## Brassinosteroids in leaves of Anthoshorea assamica

Leaves of Anthoshorea assamica (formerly Shorea assamica), a tropical dipterocarp tree, were frozen and extracted with acetonitrile. A small targeted panel of brassinosteroids was then measured by LC-MS/MS against authentic standards and internal standards. Brassinosteroids are steroid plant hormones that control growth and cell elongation. Castasterone is the immediate precursor of brassinolide, the most active form, and 6-deoxocastasterone and typhasterol are earlier intermediates on the same pathway.

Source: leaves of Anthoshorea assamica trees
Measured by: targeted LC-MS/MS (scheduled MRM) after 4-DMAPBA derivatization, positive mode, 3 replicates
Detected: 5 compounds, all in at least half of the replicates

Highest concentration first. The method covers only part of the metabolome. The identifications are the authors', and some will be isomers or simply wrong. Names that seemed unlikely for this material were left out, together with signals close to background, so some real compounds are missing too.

Rank,Metabolite
1,Castasterone
2,6-Deoxocastasterone
3,Typhasterol
4,6-Deoxo-24-epicastasterone
5,28-Homocastasterone

Castasterone and its precursor 6-deoxocastasterone make up nearly all of the measured panel, while typhasterol and the 24-epi and 28-homo variants are minor.